**HexCer 34:1;O2**

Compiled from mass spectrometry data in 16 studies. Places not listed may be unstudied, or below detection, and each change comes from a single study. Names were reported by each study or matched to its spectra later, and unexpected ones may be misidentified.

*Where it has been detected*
- lung (Canis lupus familiaris) — 1 study
- lung (Canis lupus familiaris with Toxocara canis) — 1 study
- kidney marrow (Danio rerio) — 1 study
- skeletal muscle (Homo sapiens) — 1 study
- heart left ventricle (Homo sapiens) — 1 study
- breast milk (Homo sapiens) — 1 study
- monocyte-derived macrophages (Homo sapiens with Mycobacterium tuberculosis) — 1 study
- gastrocnemius muscle (Mus musculus) — 1 study
- blood plasma (Mus musculus) — 1 study
- inguinal white adipose tissue (Mus musculus) — 1 study
- C2C12 cells (Mus musculus) — 1 study
- heart (Mus musculus) — 1 study
- blood serum (Mus musculus) — 1 study
- brown adipose tissue (Mus musculus) — 1 study
- liver (Mus musculus) — 1 study
- ovary (Mytilus edulis) — 1 study
- testis (Mytilus edulis) — 1 study
- skeletal muscle satellite cells (Ovis aries) — 1 study

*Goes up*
- mouse C2C12 cells | Scd1 knockout vs wild type, both differentiated for 96 h | 1.5× (n=3)
- mouse C2C12 cells | Scd1 knockout vs wild type, both differentiated with 10 µM oleic acid | 1.5× (n=3)
- heart of mice | Taz knockout vs wild type, both on control chow | 2.4× (n=6)

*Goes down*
- mouse C2C12 cells | brown adipocyte-like differentiation (96 h) vs undifferentiated, wild type | 2.4× (n=3)